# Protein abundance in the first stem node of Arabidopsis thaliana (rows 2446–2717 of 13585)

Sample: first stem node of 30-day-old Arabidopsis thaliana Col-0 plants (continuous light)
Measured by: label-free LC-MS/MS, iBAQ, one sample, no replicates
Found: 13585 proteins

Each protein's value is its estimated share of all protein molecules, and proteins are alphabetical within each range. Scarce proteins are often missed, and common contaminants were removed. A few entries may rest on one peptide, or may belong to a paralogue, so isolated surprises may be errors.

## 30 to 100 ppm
gene	protein name
AAP19-1	AP-1 complex subunit sigma-1
ABA2	Xanthoxin dehydrogenase
ADT5	Arogenate dehydratase 5, chloroplastic
AHASS1	Acetolactate synthase small subunit 1, chloroplastic
AIG2C	Protein AIG2 C
ALT3	Acyl-acyl carrier protein thioesterase ATL3, chloroplastic
At1g06650	1-aminocyclopropane-1-carboxylate oxidase homolog 3
At1g06760	Histone H1.1
At1g08370	mRNA-decapping enzyme-like protein
At1g14650	Probable splicing factor 3A subunit 1
At1g15270	Uncharacterized protein At1g15270
AT1G20220	
At1g20880	RNA-binding (RRM/RBD/RNP motifs) family protein
At1g21080	At1g21080/T22I11_9
At1g21630	Calcium-binding EF hand family protein
At1g29040	50S ribosomal protein L34
At1g33600	Leucine-rich repeat (LRR) family protein
At1g44835	YbaK/aminoacyl-tRNA synthetase-associated domain-containing protein
At1g55090	Glutamine-dependent NAD(+) synthetase
At1g56000	FAD/NAD(P)-binding oxidoreductase family protein
At1g61730	Probable transcription factor At1g61730
At1g61900	Uncharacterized GPI-anchored protein At1g61900
At1g64650	Molybdate-anion transporter
At1g66680	AR401
At1g67680	Signal recognition particle subunit SRP72
At1g68590	Small ribosomal subunit protein cS23z
At1g69460	Transmembrane emp24 domain-containing protein p24delta10
At1g70820	phosphoglucomutase (alpha-D-glucose-1,6-bisphosphate-dependent)
At1g76810	Translation initiation factor IF-2 like protein
At1g77060	Carboxyvinyl-carboxyphosphonate phosphorylmutase, chloroplastic
At1g78260	RNA-binding (RRM/RBD/RNP motifs) family protein
At1g78490	CYP708A3
At1g78780	Pathogenesis-related family protein
At1g79990	Coatomer subunit beta'-1
At2g01600	Putative clathrin assembly protein At2g01600
At2g16940	At2g16940
At2g17695	UPF0548 protein At2g17695
AT2G18740	
At2g20930	AT2G20930 protein
At2g23120	Expressed protein
At2g25950	PITH domain protein (DUF1000)
At2g34250	AT2G34250 protein
At2g36835	(thale cress) hypothetical protein
At2g39630	Nucleotide-diphospho-sugar transferases superfamily protein
At2g40600	Appr-1-p processing enzyme family protein
At2g43580	Endochitinase At2g43580
At2g43780	At2g43780/F18O19.11
At2g47380	Probable cytochrome c oxidase subunit 5C-1
At3g02740	Peptidase A1 domain-containing protein
At3g03150	(thale cress) hypothetical protein
At3g03980	NADPH-dependent aldehyde reductase-like protein, chloroplastic
At3g04830	ER membrane protein complex subunit 2
At3g05280	Protein YIP
At3g07090	AT3G07090 protein
At3g08943	ARM repeat superfamily protein
AT3G11070	
At3g15290	(thale cress) hypothetical protein
At3g15410	Leucine-rich repeat (LRR) family protein
At3g43540	Initiation factor 4F subunit (DUF1350)
At3g44620	acid phosphatase
At3g52920	Uncharacterized protein At3g52920
At3g59020	Importin beta-like SAD2 homolog
AT3G61540	
At3g62560	small monomeric GTPase
At4g09040	Uncharacterized protein AT4g09040
At4g13710	Probable pectate lyase 15
At4g14100	Uncharacterized protein At4g14100
At4g14930	(thale cress) hypothetical protein
At4g17085	Membrane lipoprotein
At4g27435	At4g27438
At4g27700	Rhodanese-like domain-containing protein 14, chloroplastic
At4g27740	Protein yippee-like At4g27740
At4g28300	Formin-like protein (DUF1421)
AT4G29260	
At4g29490	Xaa-Pro dipeptidase
At4g29670	Thioredoxin-like 2-2, chloroplastic
At4g30140	GDSL esterase/lipase At4g30140
At4g32285	Probable clathrin assembly protein At4g32285
At4g33640	Costars family protein At4g33640
At4g34920	Phosphatidylinositol-specific phospholipase C X domain-containing protein
At4g36945	PI-PLC X domain-containing protein At5g67130
At4g37310	Cytochrome P450 like protein
At5g02050	At5g02050
At5g04830	(thale cress) hypothetical protein
At5g07340	Calnexin homolog 2
At5g08160	non-specific serine/threonine protein kinase
At5g14120	(thale cress) hypothetical protein
At5g19485	Translation initiation factor eIF2B subunit gamma
At5g20660	Zn-dependent exopeptidases superfamily protein
At5g20970	HSP20-like chaperones superfamily protein
At5g21060	Homoserine dehydrogenase
At5g23250	Succinate--CoA ligase [ADP-forming] subunit alpha-2, mitochondrial
At5g26280	AT5g26280/T19G15_130
AT5G37360	
At5g47570	NADH dehydrogenase [ubiquinone] 1 beta subcomplex subunit 8, mitochondrial
AT5G51400	
At5g55530	(thale cress) hypothetical protein
At5g58030	Trafficking protein particle complex subunit
At5g59730	Exocyst subunit Exo70 family protein
At5g64130	(thale cress) hypothetical protein
ATEXO70D2	
ATG3	Autophagy-related protein 3
ATR1	NADPH--cytochrome P450 reductase 1
ATR2	NADPH--cytochrome P450 reductase 2
AVPL1	Pyrophosphate-energized membrane proton pump 2
AXR1	NEDD8-activating enzyme E1 regulatory subunit AXR1
AXS1	UDP-D-apiose/UDP-D-xylose synthase 1
BCAT2	Branched-chain-amino-acid aminotransferase 2, chloroplastic
BCAT5	Branched-chain-amino-acid aminotransferase 5, chloroplastic
BGLU26	Beta-glucosidase 26, peroxisomal
BRR2A	DExH-box ATP-dependent RNA helicase DExH12
BSK7	Serine/threonine-protein kinase BSK7
BSL1	Serine/threonine-protein phosphatase BSL1
BSL2	Serine/threonine-protein phosphatase BSL2
CAND7	Protein CANDIDATE G-PROTEIN COUPLED RECEPTOR 7
CARK1	Receptor-like cytoplasmic kinase 1
CB5-A	Cytochrome b5 isoform A
CERK1	Chitin elicitor receptor kinase 1
CESA4	Cellulose synthase A catalytic subunit 4 [UDP-forming]
CFIS2	Pre-mRNA cleavage factor Im 25 kDa subunit 2
CHMP1B	ESCRT-related protein CHMP1B
CKA4	Casein kinase II subunit alpha-4, chloroplastic
CLPP3	ATP-dependent Clp protease proteolytic subunit 3, chloroplastic
CLPR1	ATP-dependent Clp protease proteolytic subunit-related protein 1, chloroplastic
CML20	Probable calcium-binding protein CML20
CML49	Probable calcium-binding protein CML49
CPK5	Calcium-dependent protein kinase 5
CRD1	Magnesium-protoporphyrin IX monomethyl ester [oxidative] cyclase, chloroplastic
CRWN4	Protein CROWDED NUCLEI 4
CSLA9	Glucomannan 4-beta-mannosyltransferase 9
CSN3	COP9 signalosome complex subunit 3
CTF2B	
CYP18-1	Peptidyl-prolyl cis-trans isomerase CYP18-1
D2HGDH	D-2-hydroxyglutarate dehydrogenase, mitochondrial
DDB1A	DNA damage-binding protein 1a
DEGP8	Protease Do-like 8, chloroplastic
DRP1B	Phragmoplastin DRP1B
DRP3B	Dynamin-related protein 3B
ECI2	Enoyl-CoA delta isomerase 2, peroxisomal
EMB2731	ER membrane protein complex subunit 8/9 homolog
EXL3	Protein EXORDIUM-like 3
EXLA1	Expansin-like A1
FAP3	Fatty-acid-binding protein 3, chloroplastic
FLA18	Fasciclin-like arabinogalactan protein 18
GAT1	Thioredoxin M3, chloroplastic
GC1	Epimerase family protein SDR39U1 homolog, chloroplastic
GER1	GDP-L-fucose synthase 1
GER2	Putative GDP-L-fucose synthase 2
GGR	Heterodimeric geranylgeranyl pyrophosphate synthase small subunit, chloroplastic
GPT1	Glucose-6-phosphate/phosphate translocator 1, chloroplastic
GRXC1	Glutaredoxin-C1
GSTT1	Glutathione S-transferase T1
HISN7	Bifunctional phosphatase IMPL2, chloroplastic
HIT4	Protein HEAT INTOLERANT 4
HMGB3	High mobility group B protein 3
HOL3	Probable thiol methyltransferase 2
HP30-1	Chloroplastic import inner membrane translocase subunit HP30-1
HPAT1	Hydroxyproline O-arabinosyltransferase 1
HPCA1	Leucine-rich repeat receptor protein kinase HPCA1
ILL2	IAA-amino acid hydrolase ILR1-like 2
IMDH3	3-isopropylmalate dehydrogenase 3, chloroplastic
IPK2b	Inositol polyphosphate multikinase beta
ISA3	Isoamylase 3, chloroplastic
ISPH	4-hydroxy-3-methylbut-2-enyl diphosphate reductase, chloroplastic
ISU1	Iron-sulfur cluster assembly protein 1
ITPK1	Inositol-tetrakisphosphate 1-kinase 1
JAL33	Jacalin-related lectin 33
KAT5	3-ketoacyl-CoA thiolase 5, peroxisomal
KEA1	K(+) efflux antiporter 1, chloroplastic
KEA2	K(+) efflux antiporter 2, chloroplastic
KLCR2	Protein KINESIN LIGHT CHAIN-RELATED 2
LACS7	Long chain acyl-CoA synthetase 7, peroxisomal
LCAT3	Phospholipase A(1) LCAT3
LGALDH	L-galactose dehydrogenase
LIP5	Protein HOMOLOG OF MAMMALIAN LYST-INTERACTING PROTEIN 5
LON1	Lon protease homolog 1, mitochondrial
LRK10L-2.6	Protein SUPPRESSOR OF NPR1-1 CONSTITUTIVE 4
LRR-RLK	Probable leucine-rich repeat receptor-like serine/threonine-protein kinase At3g14840
LSF1	Phosphoglucan phosphatase LSF1, chloroplastic
LTPG14	Non-specific lipid transfer protein GPI-anchored 14
MAN6	Mannan endo-1,4-beta-mannosidase 6
MBD11	Methyl-CpG-binding domain-containing protein 11
MDAR3	Monodehydroascorbate reductase 3
MDAR4	Monodehydroascorbate reductase 4, peroxisomal
ML3	MD-2-related lipid-recognition protein 3
MRF1	MA3 DOMAIN-CONTAINING TRANSLATION REGULATORY FACTOR 1
MSR2	Protein MANNAN SYNTHESIS-RELATED 2
MUB3	Membrane-anchored ubiquitin-fold protein 3
NAA10	N-terminal acetyltransferase A complex catalytic subunit NAA10
ndhK	NAD(P)H-quinone oxidoreductase subunit K, chloroplastic
NFYC1	Nuclear transcription factor Y subunit C-1
NIA2	Nitrate reductase [NADH] 2
NPF2.11	Protein NRT1/ PTR FAMILY 2.11
NUP50A	Nuclear pore complex protein NUP50A
OEP37	Outer envelope pore protein 37, chloroplastic
OEP64	Outer envelope protein 64, chloroplastic
OEP80	Outer envelope protein 80, chloroplastic
PAB	Protein IN CHLOROPLAST ATPASE BIOGENESIS, chloroplastic
PAHX	Phytanoyl-CoA dioxygenase
PDX12	Pyridoxal 5'-phosphate synthase-like subunit PDX1.2
PER25	Peroxidase 25
PER45	Peroxidase 45
PERK1	Proline-rich receptor-like protein kinase PERK1
PEX11D	Peroxisomal membrane protein 11D
PH1	Pleckstrin homology domain-containing protein 1
PIRL9	Plant intracellular Ras-group-related LRR protein 9
PKP3	Plastidial pyruvate kinase 3, chloroplastic
PLGG1	Plastidal glycolate/glycerate translocator 1, chloroplastic
PP2A8	Protein PHLOEM PROTEIN 2-LIKE A8
PP2AA2	Serine/threonine-protein phosphatase 2A 65 kDa regulatory subunit A beta isoform
PP2AA3	Serine/threonine-protein phosphatase 2A 65 kDa regulatory subunit A gamma isoform
PPD3	PsbP domain-containing protein 3, chloroplastic
PPD4	PsbP domain-containing protein 4, chloroplastic
PRMT13	Probable histone-arginine methyltransferase 1.3
PRP39-1	Pre-mRNA-processing factor 39-1
PUMP5	Mitochondrial uncoupling protein 5
PUR7	Phosphoribosylaminoimidazole-succinocarboxamide synthase, chloroplastic
PYRB	Aspartate carbamoyltransferase, chloroplastic
RABA1B	Ras-related protein RABA1b
RABA2A	Ras-related protein RABA2a
RALFL34	Protein RALF-like 34
RIN1	RuvB-like protein 1
RNU1	U1 small nuclear ribonucleoprotein 70 kDa
RPL17A	Large ribosomal subunit protein uL22z
RPP1A	Large ribosomal subunit protein P1w
rps18	Small ribosomal subunit protein bS18c
RPS26C	Small ribosomal subunit protein eS26x
RPS31	Small ribosomal subunit protein bTHXc
RTM2	Protein RESTRICTED TEV MOVEMENT 2
RTNLB8	Reticulon-like protein B8
RZ1A	Glycine-rich RNA-binding protein RZ1A
SAR1B	Small COPII coat GTPase SAR1B
SAT3	Serine acetyltransferase 3, mitochondrial
SCPL25	Serine carboxypeptidase-like 25
SCPL29	Serine carboxypeptidase-like 29
SCPL34	Serine carboxypeptidase-like 34
SDR	Tropinone reductase homolog At2g29360
SDR2b	Short-chain dehydrogenase/reductase 2b
SEC221	25.3 kDa vesicle transport protein SEC22-1
SH3P1	SH3 domain-containing protein 1
SH3P2	SH3 domain-containing protein 2
SOQ1	Protein SUPPRESSOR OF QUENCHING 1, chloroplastic
SR34A	Serine/arginine-rich splicing factor SR34A
STL2	Probable glycosyltransferase STELLO2
SUMO2	Small ubiquitin-related modifier 2
SUN1	SUN domain-containing protein 1
TBL40	Protein trichome birefringence-like 40
TDX	TPR repeat-containing thioredoxin TDX
TFCA	Tubulin-folding cofactor A
TGD5	Protein TRIGALACTOSYLDIACYLGLYCEROL 5, chloroplastic
TIC100	Protein TIC 100
TIC20-II	Protein TIC 20-II, chloroplastic
TIC214	Protein TIC 214
TIC32	Short-chain dehydrogenase TIC 32, chloroplastic
TIM23-2	Mitochondrial import inner membrane translocase subunit TIM23-2
TMN8	Transmembrane 9 superfamily member 8
TOC159	Translocase of chloroplast 159, chloroplastic
TOL9	TOM1-like protein 9
TOM5	Mitochondrial import receptor subunit TOM5 homolog
TPS7	Probable alpha,alpha-trehalose-phosphate synthase [UDP-forming] 7
U2AF65A	Splicing factor U2af large subunit A
UKL2	Uridine/cytidine kinase UKL1, chloroplastic
VHA-c''1	V-type proton ATPase subunit c''1
VPS11	Vacuolar protein-sorting-associated protein 11 homolog
VPS26A	Vacuolar protein sorting-associated protein 26A
VPS32.2	Vacuolar protein sorting-associated protein 32 homolog 2
VSP2	Vegetative storage protein 2
VSR1	Vacuolar-sorting receptor 1
VTE4	Tocopherol O-methyltransferase, chloroplastic
XRN2	5'-3' exoribonuclease 2
XYN1	Endo-1,4-beta-xylanase 1
YCF37	